PC 40:6

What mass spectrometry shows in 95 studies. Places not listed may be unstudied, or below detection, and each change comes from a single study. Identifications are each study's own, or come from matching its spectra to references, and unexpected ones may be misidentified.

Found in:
blood plasma (Homo sapiens)  12 studies
blood serum (Homo sapiens)  11 studies
blood serum (Mus musculus)  7 studies
liver (Mus musculus)  6 studies
heart (Mus musculus)  5 studies
blood plasma (Macaca mulatta with Plasmodium knowlesi)  2 studies
blood plasma (Mus musculus)  2 studies
colon contents (Mus musculus)  2 studies
young adult (Caenorhabditis elegans)  1 study
copepodite (Calanus helgolandicus with Calanus finmarchicus)  1 study
lung (Canis lupus familiaris)  1 study
lung (Canis lupus familiaris with Toxocara canis)  1 study
blood plasma (Gadus morhua)  1 study
peripheral blood mononuclear cells (Homo sapiens)  1 study
blood (Homo sapiens)  1 study
Huh7 cells (Homo sapiens)  1 study
iPSC-derived neural cells (Homo sapiens)  1 study
skeletal muscle (Homo sapiens)  1 study
iPSC-derived brain organoids (Homo sapiens)  1 study
heart left ventricle (Homo sapiens)  1 study
breast cancer cell lines (Homo sapiens)  1 study
colorectal tumor (Homo sapiens)  1 study
neuroblastoma PDX-derived organoid cells (Homo sapiens)  1 study
HCT116 cells (Homo sapiens)  1 study
kidney (Homo sapiens)  1 study
breast milk (Homo sapiens)  1 study
HEK293 cells (Homo sapiens)  1 study
blood plasma (Homo sapiens with Plasmodium falciparum)  1 study
HepG2 cells (Homo sapiens)  1 study
THP-1 macrophages (Homo sapiens)  1 study
esophageal squamous cell carcinoma cells (Homo sapiens)  1 study
OVCAR-8 cells (Homo sapiens)  1 study
corpus callosum (Homo sapiens)  1 study
colon (Macaca fascicularis)  1 study
blood plasma (Macaca fascicularis with Plasmodium knowlesi)  1 study
bone marrow plasma (Macaca fascicularis with Plasmodium knowlesi)  1 study
blood plasma (Macaca mulatta with Plasmodium coatneyi)  1 study
bone marrow plasma (Macaca mulatta with Plasmodium knowlesi)  1 study
hepatopancreas (Macrobrachium rosenbergii)  1 study
sperm (Mus musculus)  1 study
gastrocnemius muscle (Mus musculus)  1 study
spleen B cells (Mus musculus)  1 study
tear fluid (Mus musculus)  1 study
C2C12 cells (Mus musculus)  1 study
colon contents (Mus musculus with Toxoplasma gondii)  1 study
brain (Mus musculus)  1 study
stomach (Mus musculus)  1 study
CD8-positive T cells (Mus musculus)  1 study
brown adipose tissue (Mus musculus)  1 study
kidney (Mus musculus)  1 study
cerebral cortex (Mus musculus)  1 study
colon contents (Mus musculus with Trichinella spiralis)  1 study
alveolar macrophages (Mus musculus)  1 study
ovary (Mytilus edulis)  1 study
testis (Mytilus edulis)  1 study
colon (Rattus norvegicus)  1 study
blood plasma (Rattus norvegicus)  1 study
liver (Rattus norvegicus)  1 study
blood serum (Sus scrofa)  1 study
bloodstream form (Trypanosoma brucei)  1 study
ocean water column (microbial community)  1 study

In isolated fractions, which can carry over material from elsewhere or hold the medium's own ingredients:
liver, microsomes (Gadus morhua)  1 study
blood plasma, very-low-density lipoproteins (Homo sapiens)  1 study
bone marrow, blood plasma (Macaca mulatta with Plasmodium knowlesi)  1 study
hepatocytes, lipid droplets (Mus musculus)  1 study
SK-N-SH cells, virions (Tick-borne encephalitis virus with Homo sapiens)  1 study

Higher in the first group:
Scd1 knockout vs wild type, both differentiated for 96 h — mouse C2C12 cells — 1.6x (n=3)
Scd1 knockout vs wild type, both differentiated with 10 µM oleic acid — mouse C2C12 cells — 1.9x (n=3)
acute Toxoplasma gondii ME49 infection (day 10) vs PBS-gavaged uninfected — colonic contents of female C57BL/6J mice — 3.6x (n=6)

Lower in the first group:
brown adipocyte-like differentiation (96 h) vs undifferentiated, wild type — mouse C2C12 cells — 1.6x (n=3)
24 h activation vs naive (0 h) — splenic CD8+ T cells from 8-week-old C57BL/6J mice, cultured in vitro — 1.6x (n=3)
48 h activation vs naive (0 h) — splenic CD8+ T cells from 8-week-old C57BL/6J mice, cultured in vitro — 3.1x (n=3)
96 h after activation vs naive (0 h) — splenic CD8+ T cells from 8-week-old C57BL/6J mice, cultured in vitro — 4.4x (n=3)
palmitate (0.25 mM, 24 h) vs untreated — human HepG2 hepatoma cells — 1.8x (n=3)
ischemia-reperfusion injury (45 days) vs uninjured, aged mice — kidneys of male C57BL/6J mice — 2.1x (n=3)
hepatocyte PGC-1α4 overexpression vs Alb-Cre control, females on MASLD diet — liver of female mice fed a high-fat, high-fructose, cholesterol-rich diet — 1.8x (n=10)
hepatocyte PGC-1α4 overexpression vs Alb-Cre control, males on MASLD diet — liver of male mice fed a high-fat, high-fructose, cholesterol-rich diet — 1.5x (n=11)
FACS sorting vs directly pelleted — thioglycollate-elicited peritoneal macrophages of 12-week-old C57BL/6 mice — 1.7x (n=5)

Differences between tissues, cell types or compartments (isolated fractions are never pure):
ovary vs testis — Mytilus edulis — 2.3x lower (n=43)